Lipid species detected in mouse gastrocnemius muscle by reversed-phase LC-MS in positive ion mode

Lipids were extracted from freeze-dried gastrocnemius muscle of adult male control mice and mice with a muscle-specific knockout of Pex5, the receptor that imports matrix proteins into peroxisomes. Peroxisomes are needed for ether lipid synthesis and for shortening very-long-chain fatty acids, and they interact closely with mitochondria. Species were annotated at the sum-composition level, reporting total chain carbons and double bonds.

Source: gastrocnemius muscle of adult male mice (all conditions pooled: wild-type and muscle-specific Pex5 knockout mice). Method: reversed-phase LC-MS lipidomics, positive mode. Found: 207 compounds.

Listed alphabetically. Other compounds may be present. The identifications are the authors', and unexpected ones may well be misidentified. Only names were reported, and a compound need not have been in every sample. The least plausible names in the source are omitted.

CE 16:0
CE 16:1
CE 18:0
CE 18:1
CE 18:2
CE 20:3
CE 20:4
CE 22:6
Cer 18:1;O2/24:0
Cer 34:1;O2
Cer 36:1;O2
Cer 37:2;O2
Cer 38:0;O2
Cer 38:1;O2
Cer 38:2;O2
Cer 40:0;O2
Cer 40:1;O2
Cer 40:2;O2
Cer 41:1;O2
Cer 41:2;O2
Cer 42:0;O2
Cer 42:2;O2
CL 70:6
CL 70:7
CL 70:8
CL 72:10
CL 72:6
CL 72:7
CL 72:8
CL 72:9
CL 74:10
CL 74:8
CL 74:9
CL 76:10
CL 76:12
DG 30:0
DG 30:1
DG 32:0
DG 32:1
DG 32:2
DG 34:0
DG 34:1
DG 34:2
DG 34:3
DG 34:4
DG 36:0
DG 36:1
DG 36:2
DG 36:3
DG 36:4
DG 36:5
DG 36:6
DG 38:0
DG 38:1
DG 38:2
DG 38:3
DG 38:4
DG 38:5
DG 38:6
DG 38:7
DG 40:4
DG 40:5
DG 40:6
DG 40:7
DG 40:8
Hex2Cer 34:1;O2
HexCer 34:1;O2
HexCer 36:1;O2
HexCer 38:1;O2
HexCer 40:0;O2
HexCer 40:1;O2
HexCer 41:1;O2
HexCer 42:0;O2
HexCer 42:1;O2
HexCer 42:2;O2
LPC 15:0
LPC 16:0
LPC 16:1
LPC 17:0
LPC 18:0
LPC 18:1
LPC 18:2
LPC 20:3
LPC 20:4
LPC 22:5
LPC 22:6
LPC O-16:0
LPC O-18:0
LPC P-16:0
LPC P-18:0
LPC P-18:1
MLCL 50:2
MLCL 50:3
MLCL 50:4
MLCL 52:2
MLCL 52:3
MLCL 52:4
MLCL 52:5
MLCL 54:3
MLCL 54:4
MLCL 54:5
MLCL 54:6
MLCL 54:7
MLCL 54:8
MLCL 56:4
MLCL 56:5
MLCL 56:6
MLCL 56:7
MLCL 56:8
MLCL 56:9
MLCL 58:6
MLCL 58:7
MLCL 58:8
MLCL 58:9
PC O-32:0
PC O-32:1
PC O-32:2
PC O-34:0
PC O-34:1
PC O-34:2
PC O-34:3
PC O-36:0
PC O-36:1
PC O-36:2
PC O-36:4
PC O-36:5
PC O-36:6
PC O-38:1
PC O-38:2
PC O-38:3
PC O-38:4
PC O-38:5
PC O-38:7
PC O-40:4
PC O-40:5
PC O-40:6
PC O-40:7
PC P-32:0
PC P-32:1
PC P-34:0
PC P-34:1
PC P-34:2
PC P-34:3
PC P-36:0
PC P-36:1
PC P-36:2
PC P-36:4
PC P-36:6
PC P-38:1
PC P-38:2
PC P-38:4
PC P-38:5
PC P-38:6
PC P-38:7
PC P-40:5
PC P-40:7
TG 42:1
TG 42:2
TG 44:0
TG 44:1
TG 44:2
TG 46:0
TG 46:1
TG 46:2
TG 46:3
TG 48:0
TG 48:1
TG 48:2
TG 48:3
TG 48:4
TG 50:0
TG 50:1
TG 50:2
TG 50:3
TG 50:4
TG 51:1
TG 51:2
TG 51:3
TG 52:0
TG 52:1
TG 52:2
TG 52:3
TG 52:4
TG 52:5
TG 52:6
TG 53:1
TG 53:2
TG 53:3
TG 54:1
TG 54:2
TG 54:3
TG 54:4
TG 54:5
TG 54:6
TG 54:7
TG 56:2
TG 56:3
TG 56:4
TG 56:5
TG 56:6
TG 56:7
TG 56:8
TG 58:10
TG 58:6
TG 58:7
TG 58:8
TG 58:9

Alongside storage lipids (triglycerides, cholesteryl esters) and diglycerides, the list includes cardiolipins and monolysocardiolipins, which are characteristic of mitochondrial inner membranes, and many ether-linked phosphatidylcholines (O- and P- forms) that require peroxisomal steps to make. Ceramides and hexosylceramides cover a range of long and very-long chain lengths. Triglycerides in whole muscle can partly come from fat between and around the fibres.